**Triacylglycerol molecular species in blood plasma of male C57BL/6 mice**

Plasma was collected from male C57BL/6 mice fed either the Gubra Amylin NASH (GAN) diet, which is rich in fat, fructose and cholesterol and induces metabolic dysfunction-associated steatohepatitis (MASH), or a matched control diet for 26 weeks. Blood was taken after a 6-hour fast. Lipids were extracted and analysed by reversed-phase liquid chromatography with data-independent acquisition mass spectrometry. Software built specifically for triacylglycerols assigned the three fatty acyl chains of each species, so the list covers only this lipid class and pools both diet groups.

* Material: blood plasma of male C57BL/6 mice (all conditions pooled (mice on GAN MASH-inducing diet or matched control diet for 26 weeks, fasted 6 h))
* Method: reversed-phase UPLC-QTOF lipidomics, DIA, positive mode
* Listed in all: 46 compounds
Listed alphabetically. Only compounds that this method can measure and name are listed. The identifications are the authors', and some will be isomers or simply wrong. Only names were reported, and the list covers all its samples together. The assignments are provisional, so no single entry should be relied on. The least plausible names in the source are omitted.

* TG 14:0_14:0_16:0
* TG 14:0_14:0_16:1
* TG 14:0_14:0_18:1
* TG 14:0_14:0_18:2
* TG 14:0_16:0_16:0
* TG 14:0_16:0_18:1
* TG 14:0_16:0_18:2
* TG 14:0_16:1_18:2
* TG 14:0_18:1_20:4
* TG 14:0_18:2_18:2
* TG 14:0_18:2_20:4
* TG 15:0_18:1_18:1
* TG 15:0_18:1_18:2
* TG 15:0_18:2_18:2
* TG 16:0_16:0_16:0
* TG 16:0_16:0_18:0
* TG 16:0_16:0_18:1
* TG 16:0_16:0_18:2
* TG 16:0_16:0_22:6
* TG 16:0_16:1_18:2
* TG 16:0_16:1_20:4
* TG 16:0_16:1_22:6
* TG 16:0_17:0_18:1
* TG 16:0_18:0_18:0
* TG 16:0_18:0_18:1
* TG 16:0_18:1_18:1
* TG 16:0_18:1_18:2
* TG 16:0_18:1_20:4
* TG 16:0_18:1_22:6
* TG 16:0_18:2_18:2
* TG 16:0_18:2_20:4
* TG 16:0_18:2_22:6
* TG 16:1_18:2_18:2
* TG 16:1_18:2_20:4
* TG 18:0_18:0_18:1
* TG 18:0_18:1_18:1
* TG 18:1_18:1_18:1
* TG 18:1_18:1_18:2
* TG 18:1_18:1_20:1
* TG 18:1_18:1_20:4
* TG 18:1_18:1_22:6
* TG 18:1_18:2_18:2
* TG 18:1_18:2_20:4
* TG 18:1_18:2_22:6
* TG 18:2_18:2_18:2
* TG 18:2_18:2_20:4

Each name gives the three acyl chains of a triacylglycerol without their positions on the glycerol backbone. Palmitate, oleate and linoleate are the commonest chains, with myristate (14:0) and stearate also present. Some species carry arachidonate (20:4) or docosahexaenoate (22:6), and a few carry odd-chain 15:0 or 17:0 acyls.